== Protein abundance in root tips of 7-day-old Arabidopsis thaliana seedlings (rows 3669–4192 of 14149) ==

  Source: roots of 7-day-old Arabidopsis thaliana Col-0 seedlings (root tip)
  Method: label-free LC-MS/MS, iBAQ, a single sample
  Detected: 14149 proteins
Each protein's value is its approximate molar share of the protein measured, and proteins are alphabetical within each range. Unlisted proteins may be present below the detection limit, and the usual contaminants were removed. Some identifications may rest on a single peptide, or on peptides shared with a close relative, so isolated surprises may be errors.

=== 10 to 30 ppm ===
  A70 (Pathogen-associated molecular patterns-induced protein A70)
  AAAS (Aladin)
  AAE13 (Malonate--CoA ligase)
  AAO2 (Indole-3-acetaldehyde oxidase)
  ABCB27 (ABC transporter B family member 27)
  ABCC4 (ABC transporter C family member 4)
  ABCI8 (Iron-sulfur cluster assembly SufBD family protein ABCI8, chloroplastic)
  ACA10 (Calcium-transporting ATPase 10, plasma membrane-type)
  AGD6 (Probable ADP-ribosylation factor GTPase-activating protein AGD6)
  AGT3 (Alanine--glyoxylate aminotransferase 2 homolog 2, mitochondrial)
  AHB2 (Anaerobic nitrite reductase AHB2)
  AHP2 (Histidine-containing phosphotransfer protein 2)
  AIG2LB (AIG2-like protein B)
  AIR9 (187-kDa microtubule-associated protein AIR9)
  ANN3 (Annexin D3)
  AP5M (AP-5 complex subunit mu)
  APRF1 (Protein ANTHESIS POMOTING FACTOR 1)
  APUM2 (Pumilio homolog 2)
  ARGAH1 (Arginase 1, mitochondrial)
  ARL2 (ADP-ribosylation factor-like protein 2)
  ARL8B (ADP-ribosylation factor-like protein 8b)
  ASHR2 (Histone-lysine N-methyltransferase ASHR2)
  At1g06440 ((thale cress) hypothetical protein)
  At1g06650 (1-aminocyclopropane-1-carboxylate oxidase homolog 3)
  At1g06720 (P-loop containing nucleoside triphosphate hydrolases superfamily protein)
  At1g07990 (Uncharacterized protein At1g07990)
  At1g14060 ((thale cress) hypothetical protein)
  At1g14160 (CASP-like protein 1A1)
  At1g14220 (F7A19.32 protein)
  AT1G15420
  At1g15810 (Small ribosomal subunit protein uS15c)
  At1g16700 (NADH dehydrogenase [ubiquinone] iron-sulfur protein 8-B, mitochondrial)
  At1g16905 ((thale cress) hypothetical protein)
  At1g19110 (Inter-alpha-trypsin inhibitor heavy chain-like protein)
  At1g19240 (T29M8.11)
  At1g20760 (Uncharacterized protein At1g20760)
  At1g21660 (AT1G21660 protein)
  At1g23280 (Protein MAK16 homolog)
  At1g24240 (At1g24240/F3I6_17)
  At1g26750 (Small ribosomal subunit protein mS23)
  At1g29020 (Calcium-binding EF-hand family protein)
  At1g29025 (Calcium-binding EF-hand family protein)
  At1g29840 (Alpha/beta-Hydrolases superfamily protein)
  At1g29850 (Uncharacterized protein)
  At1g29980 (Uncharacterized protein T1P2.9)
  At1g30070 (Calcyclin-binding protein)
  At1g30890 (Integral membrane HRF1 family protein)
  At1g30990 ((thale cress) hypothetical protein)
  At1g33590 (Leucine-rich repeat (LRR) family protein)
  AT1G34220
  At1g43900 (Probable protein phosphatase 2C 11)
  At1g44820 (At1g44820)
  At1g47640 (BOS complex subunit TMEM147)
  At1g48110 (Uncharacterized protein At1g48110)
  At1g48170 (Proteasome assembly chaperone)
  At1g49140 (NADH dehydrogenase [ubiquinone] 1 beta subcomplex subunit 10-A)
  At1g50060 (Pathogenesis-related protein 1)
  At1g51830 (non-specific serine/threonine protein kinase)
  At1g53345 (DHHA1 domain protein)
  At1g55090 (Glutamine-dependent NAD(+) synthetase)
  At1g55840 (At1g55840/F14J16_2)
  AT1G56050
  At1g64390 (Endoglucanase 6)
  At1g66180 (Peptidase A1 domain-containing protein)
  At1g67390 (Putative F-box protein At1g67390)
  At1g67750 (Probable pectate lyase 5)
  At1g68650 (GDT1-like protein 5)
  At1g72690 (At1g72690)
  At1g75140 (Uncharacterized membrane protein At1g75140)
  At1g75980 (Single hybrid motif superfamily protein)
  At1g78860 (EP1-like glycoprotein 4)
  At2g01630 (Glucan endo-1,3-beta-glucosidase 3)
  At2g02570 (Nucleic acid binding/RNA binding protein)
  At2g04900 (Transmembrane protein 256 homolog)
  At2g14835 (Expressed protein)
  At2g16710 (Iron-sulfur assembly protein IscA-like 1, mitochondrial)
  At2g18330 (AAA-type ATPase family protein)
  At2g18990 (Thioredoxin domain-containing protein 9 homolog)
  At2g19060 (GDSL esterase/lipase At2g19060)
  At2g19340 (Uncharacterized protein At2g19340)
  At2g20330 (At2g20330/F11A3.12)
  At2g21440 (Expressed protein)
  At2g26210 (Uncharacterized protein At2g26210)
  At2g26780 (ARM repeat superfamily protein)
  At2g28450 (Zinc finger CCCH domain-containing protein 24)
  At2g28680 (Cupin type-1 domain-containing protein)
  At2g30105 (LRR repeats and ubiquitin-like domain-containing protein At2g30105)
  At2g31740 (S-adenosyl-L-methionine-dependent methyltransferases superfamily protein)
  At2g32850 (non-specific serine/threonine protein kinase)
  At2g34160 (Uncharacterized protein At2g34160)
  At2g34810 (Berberine bridge enzyme-like 16)
  At2g36835 ((thale cress) hypothetical protein)
  At2g37680 (Glucose-induced degradation-like protein)
  At2g38180 (GDSL esterase/lipase At2g38180)
  At2g38610 (KH domain-containing protein At2g38610)
  AT2G40316
  At2g40430 (Ribosome biogenesis protein NOP53)
  At2g44380 (At2g44380)
  At2g45750 (Probable methyltransferase PMT16)
  At2g46230 (At2g46230/T3F17.12)
  At2g47250 (Probable pre-mRNA-splicing factor ATP-dependent RNA helicase DEAH3)
  At3g01590 (glucose-6-phosphate 1-epimerase)
  At3g01790 (At1g01640)
  At3g02220 (Small acidic-like protein)
  At3g02300 ((thale cress) hypothetical protein)
  At3g03060 (AAA+ ATPase domain-containing protein)
  At3g03500 ((thale cress) hypothetical protein)
  At3g04710 ((thale cress) hypothetical protein)
  At3g06040 (Ribosomal protein L12/ ATP-dependent Clp protease adaptor protein ClpS family protein)
  At3g07140 (GPI transamidase component Gpi16 subunit family protein)
  At3g07170 (AT3G07170 protein)
  AT3G08600
  At3g08947 (ARM repeat superfamily protein)
  At3g09350 (Fes1A)
  At3g10250 (Histidine-tRNA ligase)
  At3g12300 (BUG22)
  At3g12760 (Defective in cullin neddylation protein)
  At3g12860 (Nucleolar protein 56)
  At3g13845 ((thale cress) hypothetical protein)
  At3g15360 (Thioredoxin M4, chloroplastic)
  At3g15610 (Serine-threonine kinase receptor-associated protein)
  At3g15680 (At3g15680)
  At3g16200 (DNA-directed RNA polymerase subunit beta)
  At3g17770 (At3g17770)
  At3g17900 (AT3g17900/MEB5_12)
  At3g19000 (2-oxoglutarate (2OG) and Fe(II)-dependent oxygenase superfamily protein)
  At3g19340 (Aminopeptidase (DUF3754))
  At3g19740 (P-loop containing nucleoside triphosphate hydrolases superfamily protein)
  At3g20100 (Uncharacterized protein)
  At3g20940 ((thale cress) hypothetical protein)
  At3g22520 (DUF7081 domain-containing protein)
  At3g22980 (Elongation factor-like 1)
  At3g27200 (At3g27200)
  At3g28700 (Protein arginine methyltransferase NDUFAF7)
  At3g51270 (Serine/threonine-protein kinase RIO2)
  At3g51350 (Eukaryotic aspartyl protease family protein)
  AT3G52660
  At3g54760 (Dentin sialophosphoprotein-like protein)
  At3g55605 (At3g55605)
  At3g56120 (tRNA (guanine(37)-N(1))-methyltransferase 1)
  AT3G57220
  At3g57940 (RNA cytidine acetyltransferase 2)
  At3g58180 (Deoxyhypusine hydroxylase)
  AT3G59820
  At3g60480 (StAR lipid transfer-like protein)
  At3g61520 (Pentatricopeptide repeat-containing protein At3g61520, mitochondrial)
  At3g62280 (GDSL esterase/lipase At3g62280)
  At3g62370 (AT3G62370 protein)
  At4g00560 (NAD(P)-binding Rossmann-fold superfamily protein)
  At4g00780 (MATH domain-containing protein)
  At4g01290 (Uncharacterized protein At4g01290)
  AT4G02720
  At4g07390 (Mannose-P-dolichol utilization defect 1 protein homolog 2)
  At4g09520 (Uncharacterized protein AT4g09520)
  At4g10100 (Molybdopterin synthase sulfur carrier subunit)
  At4g14360 (Probable methyltransferase PMT3)
  At4g18465 (Probable pre-mRNA-splicing factor ATP-dependent RNA helicase DEAH9)
  At4g22285 (Ubiquitin C-terminal hydrolases superfamily protein)
  At4g26550 (Vesicle transport protein)
  At4g28300 (Formin-like protein (DUF1421))
  At4g28410 (Aminotransferase class I/classII large domain-containing protein)
  At4g29360 (Glucan endo-1,3-beta-glucosidase 12)
  At4g30140 (GDSL esterase/lipase At4g30140)
  At4g31360 (Uncharacterized protein AT4g31360)
  At4g33540 (Metallo-beta-lactamase family protein)
  At4g33740 (Myb-like protein X)
  At4g37820 (Transmembrane protein)
  At4g38040 (AT4G38040 protein)
  AT4G39960
  At5g01610 (Uncharacterized protein At5g01610)
  At5g07910 (Leucine-rich repeat (LRR) family protein)
  AT5G08450
  AT5G08540
  AT5G09840
  At5g14720 (Uncharacterized protein At5g14720)
  At5g15220 ((thale cress) hypothetical protein)
  At5g15870 (glucan endo-1,3-beta-D-glucosidase)
  AT5G16280
  AT5G16550
  At5g17060 (ADP-ribosylation factor)
  At5g18970 ((thale cress) hypothetical protein)
  At5g19680 (Protein phosphatase 1 regulatory inhibitor subunit PPP1R7 homolog)
  At5g20200 (Nucleoporin-like protein)
  At5g22320 (Leucine-rich repeat (LRR) family protein)
  At5g22580 (Stress-response A/B barrel domain-containing protein At5g22580)
  At5g23390 (AT5g23390/T32G24_2)
  AT5G23950
  At5g24760 (Alcohol dehydrogenase-like 6)
  At5g25070 (Neurofilament light protein)
  At5g27330 ((thale cress) hypothetical protein)
  At5g27820 ((thale cress) hypothetical protein)
  At5g28040 (Probable transcription factor At5g28040)
  At5g34940 (Heparanase-like protein 3)
  At5g35740 (X8 domain-containing protein)
  At5g38640 (Translation initiation factor eIF2B subunit delta)
  At5g38840 (FHA domain-containing protein)
  AT5G42150
  At5g43520 (Cysteine/Histidine-rich C1 domain family protein)
  At5g45490 (Probable disease resistance protein At5g45490)
  At5g47540 (Putative MO25-like protein At5g47540)
  AT5G48240
  AT5G48430
  At5g48440 (FAD-dependent oxidoreductase domain-containing protein 1)
  At5g49530 (SIN-like family protein)
  At5g50150 (AT5G50150 protein)
  At5g51220 (Uncharacterized protein At5g51220)
  At5g53650 (Transmembrane protein)
  AT5G54870
  At5g56900 (Zinc finger CCCH domain-containing protein 64)
  At5g57700 (Sialidase domain-containing protein)
  At5g59460 (Scarecrow-like transcription factor 11 (SCL11))
  AT5G59840
  At5g64130 ((thale cress) hypothetical protein)
  At5g64430 (At5g64430)
  At5g64500 (Probable sphingolipid transporter spinster homolog 2)
  At5g65860 (Protein arginine N-methyltransferase 2)
  At5g65950 (Uncharacterized protein At5g65950)
  ATG7 (Ubiquitin-like modifier-activating enzyme atg7)
  ATJ13 (Chaperone protein dnaJ 13)
  ATS1 (Glycerol-3-phosphate acyltransferase, chloroplastic)
  AXL1 (NEDD8-activating enzyme E1 regulatory subunit AXL)
  BCHC2 (BEACH domain-containing protein C2)
  BEN1 (Protein BRI1-5 ENHANCED 1)
  BGAL1 (Beta-galactosidase 1)
  BGAL8 (Beta-galactosidase 8)
  BHLH81 (Transcription factor bHLH81)
  BIG2 (Brefeldin A-inhibited guanine nucleotide-exchange protein 2)
  BSL1 (Serine/threonine-protein phosphatase BSL1)
  BUB3.1 (Mitotic checkpoint protein BUB3.1)
  CAR8 (Protein C2-DOMAIN ABA-RELATED 8)
  CASP (Protein CASP)
  CASP4 (Casparian strip membrane protein 4)
  CBP20 (Nuclear cap-binding protein subunit 2)
  CBSDUF1 (DUF21 domain-containing protein At4g14240)
  CCR4-2 (Carbon catabolite repressor protein 4 homolog 2)
  CDC48E (Cell division control protein 48 homolog E)
  CDC73 (Protein CDC73 homolog)
  CDKC-2 (Cyclin-dependent kinase C-2)
  CEL1 (Endoglucanase 8)
  CHR11 (ISWI chromatin-remodeling complex ATPase CHR11)
  CID12 (Polyadenylate-binding protein-interacting protein 12)
  CIPK3 (CBL-interacting serine/threonine-protein kinase 3)
  CKL2 (Casein kinase 1-like protein 2)
  CML14 (Probable calcium-binding protein CML14)
  CML49 (Probable calcium-binding protein CML49)
  COAD (Phosphopantetheine adenylyltransferase)
  COG1 (Conserved oligomeric Golgi complex subunit 1)
  COG2 (Conserved oligomeric Golgi complex subunit 2)
  COG6 (Conserved oligomeric Golgi complex subunit 6)
  CPK1 (Calcium-dependent protein kinase 1)
  CPK6 (Calcium-dependent protein kinase 6)
  CPK9 (Calcium-dependent protein kinase 9)
  CPSF100 (Cleavage and polyadenylation specificity factor subunit 2)
  CRRSP55 (Cysteine-rich repeat secretory protein 55)
  CSN4 (COP9 signalosome complex subunit 4)
  CSU1 (E3 ubiquitin-protein ligase CSU1)
  CUL4 (Cullin-4)
  CYP21-1 (Peptidyl-prolyl cis-trans isomerase CYP21-1)
  CYP59 (Peptidyl-prolyl cis-trans isomerase CYP59)
  CYP71B7 (Cytochrome P450 71B7)
  CYP72A11 (Cytochrome P450 72A11)
  CYP81D1 (Cytochrome P450 81D1)
  CYP81D11 (Cytochrome P450 81D11)
  DDB1B (DNA damage-binding protein 1b)
  DDL (FHA domain-containing protein DDL)
  DEK2 (DEK domain-containing chromatin-associated protein 2)
  DELTA-OAT (Ornithine aminotransferase, mitochondrial)
  DGD2 (Digalactosyldiacylglycerol synthase 2, chloroplastic)
  DGK3 (Diacylglycerol kinase 3)
  DHAPRD (Glycerol-3-phosphate dehydrogenase [NAD(+)] 1, chloroplastic)
  DHS (Deoxyhypusine synthase)
  DIR19 (Dirigent protein 19)
  DIT1 (Dicarboxylate transporter 1, chloroplastic)
  DMP3 (Protein DMP3)
  DRMH1 (Dormancy-associated protein homolog 1)
  DUF1 (DUF724 domain-containing protein 1)
  ECA3 (Calcium-transporting ATPase 3, endoplasmic reticulum-type)
  ECT1 (YTH domain-containing protein ECT1)
  EDA7
  EIF4B1 (Eukaryotic translation initiation factor 4B1)
  ELF9
  ELM1 (Mitochondrial fission protein ELM1)
  ELP2 (Elongator complex protein 2)
  ELP4 (Elongator complex protein 4)
  EMB2769
  EMB514 (Protein EMBRYO DEFECTIVE 514)
  ENDO5 (Endonuclease 5)
  EXL3 (Protein EXORDIUM-like 3)
  EXPA15 (Expansin-A15)
  EXPB3 (Expansin-B3)
  FAH1 (Dihydroceramide fatty acyl 2-hydroxylase FAH1)
  FAP1 (Fatty-acid-binding protein 1)
  FHIT (Bifunctional bis(5'-adenosyl)-triphosphatase/adenylylsulfatase FHIT)
  FHY (Bifunctional riboflavin kinase/FMN phosphatase)
  FKBP65 (Peptidyl-prolyl cis-trans isomerase FKBP65)
  FOLB2 (Dihydroneopterin aldolase 2)
  FRO5 (Ferric reduction oxidase 5)
  FTRC (Ferredoxin-thioredoxin reductase catalytic chain, chloroplastic)
  FY (Flowering time control protein FY)
  GALAK (Galacturonokinase)
  GAMMACAL2 (Gamma carbonic anhydrase-like 2, mitochondrial)
  GAT1 (Thioredoxin M3, chloroplastic)
  GAUT13 (Probable galacturonosyltransferase 13)
  GAUT4 (Probable galacturonosyltransferase 4)
  GAUT7 (Probable galacturonosyltransferase 7)
  GAUT8 (Galacturonosyltransferase 8)
  GB1 (Guanine nucleotide-binding protein subunit beta)
  GBF1 (G-box-binding factor 1)
  GCS1 (Mannosyl-oligosaccharide glucosidase GCS1)
  GID8 (Protein GID8 homolog)
  GIP1L (GBF-interacting protein 1-like)
  GLCAT14A (Beta-glucuronosyltransferase GlcAT14A)
  GLU1 (Ferredoxin-dependent glutamate synthase 1, chloroplastic/mitochondrial)
  GLX2-4 (Probable hydroxyacylglutathione hydrolase 2, chloroplastic)
  GMT1 (Glycosylinositol phosphorylceramide mannosyl transferase 1)
  GPA1 (Guanine nucleotide-binding protein alpha-1 subunit)
  GPDHC1 (Glycerol-3-phosphate dehydrogenase [NAD(+)] GPDHC1, cytosolic)
  GRDP1 (Glycine-rich domain-containing protein 1)
  GRF5 (14-3-3-like protein GF14 upsilon)
  GRIP (Protein GRIP)
  GRXC1 (Glutaredoxin-C1)
  GRXC3 (Glutaredoxin-C3)
  GSNAP (Gamma-soluble NSF attachment protein)
  GSTF13 (Glutathione S-transferase F13)
  GSTU17 (Glutathione S-transferase U17)
  GTL1 (Trihelix transcription factor GTL1)
  GULLO5 (L-gulonolactone oxidase 5)
  GUX3 (Putative UDP-glucuronate:xylan alpha-glucuronosyltransferase 3)
  HDA6 (Histone deacetylase 6)
  HIPP39 (Heavy metal-associated isoprenylated plant protein 39)
  HISN3 (1-(5-phosphoribosyl)-5-[(5-phosphoribosylamino)methylideneamino] imidazole-4-carboxamide isomerase HISN3, chloroplastic)
  HISN6A
  HISN7 (Bifunctional phosphatase IMPL2, chloroplastic)
  HNL (Alpha-hydroxynitrile lyase)
  HSP90-1 (Heat shock protein 90-1)
  ICP55 (Intermediate cleaving peptidase 55, mitochondrial)
  ILR1 (IAA-amino acid hydrolase ILR1)
  IOS1 (LRR receptor-like serine/threonine-protein kinase IOS1)
  IPK2a (Inositol polyphosphate multikinase alpha)
  ISPG (4-hydroxy-3-methylbut-2-en-1-yl diphosphate synthase (ferredoxin), chloroplastic)
  ISPH (4-hydroxy-3-methylbut-2-enyl diphosphate reductase, chloroplastic)
  KCS11 (3-ketoacyl-CoA synthase 11)
  KIN14E (Kinesin-like protein KIN-14E)
  KMS1 (Vacuole membrane protein KMS1)
  LAC11 (Laccase-11)
  LIP5 (Protein HOMOLOG OF MAMMALIAN LYST-INTERACTING PROTEIN 5)
  LPEAT1 (Lysophospholipid acyltransferase LPEAT1)
  LRR-RLK (Probable leucine-rich repeat receptor-like serine/threonine-protein kinase At3g14840)
  LTPG16 (Non-specific lipid transfer protein GPI-anchored 16)
  LTPG31 (Non-specific lipid transfer protein GPI-anchored 31)
  MAG5 (Protein transport protein SEC16A homolog)
  MCCA (Methylcrotonoyl-CoA carboxylase subunit alpha, mitochondrial)
  MCM3 (DNA replication licensing factor MCM3)
  MCM5 (DNA replication licensing factor MCM5)
  MCM7 (DNA replication licensing factor MCM7)
  MES2 (Methylesterase 2)
  MIA40 (Mitochondrial intermembrane space import and assembly protein 40 homolog)
  MIOX2 (Inositol oxygenase 2)
  ML5 (Protein MEI2-like 5)
  MORF9 (Multiple organellar RNA editing factor 9, chloroplastic)
  MOS14 (Transportin MOS14)
  MOS2 (Protein MOS2)
  MSL1 (Mechanosensitive ion channel protein 1, mitochondrial)
  MTERF4 (Transcription termination factor MTERF4, chloroplastic)
  MTN2 (5'-methylthioadenosine/S-adenosylhomocysteine nucleosidase)
  NADK1 (NAD(H) kinase 1)
  NAT3 (Nucleobase-ascorbate transporter 3)
  NDPK2 (Nucleoside diphosphate kinase II, chloroplastic)
  NET2D (Protein NETWORKED 2D)
  NFYC1 (Nuclear transcription factor Y subunit C-1)
  NIFU1 (NifU-like protein 1, chloroplastic)
  NLP2 (Deaminated glutathione amidase, chloroplastic/cytosolic)
  NMT3 (Phosphoethanolamine N-methyltransferase 3)
  NOC4 (Protein NUCLEOLAR COMPLEX ASSOCIATED 4)
  NPSN13 (Novel plant SNARE 13)
  NSRA (Nuclear speckle RNA-binding protein A)
  NUDT15 (Nudix hydrolase 15, mitochondrial)
  NUP54 (Nuclear pore complex protein NUP54)
  OEP161 (Outer envelope pore protein 16-1, chloroplastic)
  OEP61 (Outer envelope protein 61)
  OM64 (Outer envelope protein 64, mitochondrial)
  OTU1 (OVARIAN TUMOR DOMAIN-containing deubiquitinating enzyme 1)
  OVA1 (Methionine--tRNA ligase, chloroplastic/mitochondrial)
  P4H9 (Probable prolyl 4-hydroxylase 9)
  PABN3 (Polyadenylate-binding protein 3)
  PAD2 (Proteasome subunit alpha type-7-B)
  PAO5 (Probable polyamine oxidase 5)
  PAP10 (Purple acid phosphatase 10)
  PAP7 (Purple acid phosphatase 7)
  PAS1 (Peptidyl-prolyl cis-trans isomerase PASTICCINO1)
  PBE2 (Proteasome subunit beta type-5-B)
  PCBER1 (Phenylcoumaran benzylic ether reductase 1)
  PCMP-H66 (Pentatricopeptide repeat-containing protein At2g15690, mitochondrial)
  PCN (WD repeat-containing protein PCN)
  PDC3 (Pyruvate decarboxylase 3)
  PER4 (Peroxidase 4)
  PER8 (Peroxidase 8)
  PEX11C (Peroxisomal membrane protein 11C)
  PFK6 (ATP-dependent 6-phosphofructokinase 6)
  PGIP2 (Polygalacturonase inhibitor 2)
  PGMP (Phosphoglucomutase, chloroplastic)
  PHS2 (Alpha-glucan phosphorylase 2, cytosolic)
  PHYB (Phytochrome B)
  PLC2 (Phosphoinositide phospholipase C 2)
  PME1 (Pectinesterase 1)
  PME47 (Probable pectinesterase/pectinesterase inhibitor 47)
  PMEI4 (Pectinesterase inhibitor 4)
  POT3 (Potassium transporter 3)
  POX1 (Proline dehydrogenase 1, mitochondrial)
  PP2A3 (Serine/threonine-protein phosphatase PP2A-3 catalytic subunit)
  PPA3 (Soluble inorganic pyrophosphatase 3)
  PPOX2 (Protoporphyrinogen oxidase 2, chloroplastic/mitochondrial)
  PRS1 (Ribose-phosphate pyrophosphokinase 1, chloroplastic)
  PSAG (Photosystem I reaction center subunit V, chloroplastic)
  PUB13 (U-box domain-containing protein 13)
  PUX11 (Plant UBX domain-containing protein 11)
  PUX13 (Plant UBX domain-containing protein 13)
  PUX2 (Plant UBX domain-containing protein 2)
  PVA21 (Vesicle-associated protein 2-1)
  PWP2 (Periodic tryptophan protein 2)
  RABA2D (Ras-related protein RABA2d)
  RABA4B (Ras-related protein RABA4b)
  RABA5A (Ras-related protein RABA5a)
  RABA5B (Ras-related protein RABA5b)
  RABA5C (Ras-related protein RABA5c)
  RABG2 (Ras-related protein RABG2)
  RABG3C (Ras-related protein RABG3c)
  RBP47C' (Polyadenylate-binding protein RBP47C')
  RFC2 (Replication factor C subunit 2)
  RFC5 (Replication factor C subunit 5)
  RGLG4 (E3 ubiquitin-protein ligase RGLG4)
  RGTB1 (Geranylgeranyl transferase type-2 subunit beta 1)
  RGXT3 (UDP-D-xylose:L-fucose alpha-1,3-D-xylosyltransferase 3)
  RH10 (DEAD-box ATP-dependent RNA helicase 10)
  RH13 (DEAD-box ATP-dependent RNA helicase 13)
  RH16 (DEAD-box ATP-dependent RNA helicase 16)
  RH27 (DEAD-box ATP-dependent RNA helicase 27)
  RH32 (DEAD-box ATP-dependent RNA helicase 32)
  RH52 (DEAD-box ATP-dependent RNA helicase 52)
  RIBA2 (Monofunctional riboflavin biosynthesis protein RIBA 2, chloroplastic)
  RNR1 (Ribonucleoside-diphosphate reductase large subunit)
  RPA3A (Replication protein A 14 kDa subunit A)
  RPE (Ribulose-5-phosphate-3-epimerase, chloroplastic)
  RPL10A (Large ribosomal subunit protein uL16z)
  RPL12C (Large ribosomal subunit protein bL12cx)
  rpl2-A (Large ribosomal subunit protein uL2cz/uL2cy)
  RPL35C (Large ribosomal subunit protein uL29x)
  RPN9A (26S proteasome non-ATPase regulatory subunit 13 homolog A)
  RPS10 (Small ribosomal subunit protein uS10m)
  rps8 (Small ribosomal subunit protein uS8c)
  RPT4B (26S proteasome regulatory subunit S10B homolog B)
  RRP45B (Exosome complex component RRP45B)
  RRP6L2 (Protein RRP6-like 2)
  RS31 (Serine/arginine-rich splicing factor RS31)
  RSZ22A (Serine/arginine-rich splicing factor RSZ22A)
  RTNLB6 (Reticulon-like protein B6)
  RZ1C (Glycine-rich RNA-binding protein RZ1C)
  SAC9 (Probable phosphoinositide phosphatase SAC9)
  SAP2 (Zinc finger A20 and AN1 domain-containing stress-associated protein 2)
  SARD4 (Protein SAR DEFICIENT 4)
  SBP3 (Selenium-binding protein 3)
  SCAMP3 (Secretory carrier-associated membrane protein 3)
  SCPL28 (Serine carboxypeptidase-like 28)
  SCYL2B (SCY1-like protein 2 B)
  SH3P1 (SH3 domain-containing protein 1)
  SMC3 (Structural maintenance of chromosomes protein 3)
  SMO2-1 (Methylsterol monooxygenase 2-1)
  SMU2 (Suppressor of mec-8 and unc-52 protein homolog 2)
  SNAP33 (SNAP25 homologous protein SNAP33)
  SPPL3 (Signal peptide peptidase-like 3)
  SPS2 (Probable sucrose-phosphate synthase 2)
  SRF6 (Protein STRUBBELIG-RECEPTOR FAMILY 6)
  SS1 (Starch synthase 1, chloroplastic/amyloplastic)
  SSL5 (Protein STRICTOSIDINE SYNTHASE-LIKE 5)
  STA1 (Protein STABILIZED1)
  STL2 (Probable glycosyltransferase STELLO2)
  SUFE1 (SufE-like protein 1, chloroplastic/mitochondrial)
  SULTR1;2 (Sulfate transporter 1.2)
  SUN2 (SUN domain-containing protein 2)
  SYNC3 (Asparagine--tRNA ligase, cytoplasmic 3)
  SYP122 (Syntaxin-122)
  SYP51 (Syntaxin-51)
  SYP61 (Syntaxin-61)
  TAF15B (Transcription initiation factor TFIID subunit 15b)
  TAT (Tyrosine aminotransferase)
  TBL19 (Protein trichome birefringence-like 19)
  TFCA (Tubulin-folding cofactor A)
  TPR2 (Topless-related protein 2)
  TRM11
  TRS120 (Trafficking protein particle complex II-specific subunit 120 homolog)
  TTG1 (Protein TRANSPARENT TESTA GLABRA 1)
  TTL (Uric acid degradation bifunctional protein TTL)
  TYW1 (S-adenosyl-L-methionine-dependent tRNA 4-demethylwyosine synthase)
  UBP10 (Ubiquitin carboxyl-terminal hydrolase 10)
  UGT71C4 (Flavonol 3-O-glucosyltransferase UGT71C4)
  UGT71D1 (UDP-glycosyltransferase 71D1)
  UGT72E2 (UDP-glycosyltransferase 72E2)
  UGT80A2 (Sterol 3-beta-glucosyltransferase UGT80A2)
  UGT84A4 (UDP-glycosyltransferase 84A4)
  UKL4 (Uridine kinase-like protein 4)
  UMK2 (Probable UMP-CMP kinase 2)
  UNE11
  UPF2 (Regulator of nonsense transcripts UPF2)
  UPF3 (Regulator of nonsense transcripts UPF3)
  UPL3 (E3 ubiquitin-protein ligase UPL3)
  UTR6 (CMP-sialic acid transporter 3)
  UXS6 (UDP-glucuronic acid decarboxylase 6)
  VHA-d1 (V-type proton ATPase subunit d1)
  VHA-E3 (V-type proton ATPase subunit E3)
  VIP1 (Transcription factor VIP1)
  VPS18 (Vacuolar sorting protein 18)
  VPS26A (Vacuolar protein sorting-associated protein 26A)
  VPS33 (Vacuolar protein-sorting-associated protein 33 homolog)
  VPS41 (Vacuolar protein sorting-associated protein 41 homolog)
  VPS45 (Vacuolar protein sorting-associated protein 45 homolog)
  VPS52 (Vacuolar protein sorting-associated protein 52 A)
  VPS54 (Vacuolar protein sorting-associated protein 54, chloroplastic)
  VPS9A (Vacuolar protein sorting-associated protein 9A)
  VSR2 (Vacuolar-sorting receptor 2)
  VSR6 (Vacuolar-sorting receptor 6)
  VTI11 (Vesicle transport v-SNARE 11)
  WDR5A (COMPASS-like H3K4 histone methylase component WDR5A)
  XRN4 (5'-3' exoribonuclease 4)
  YLS8 (Thioredoxin-like protein YLS8)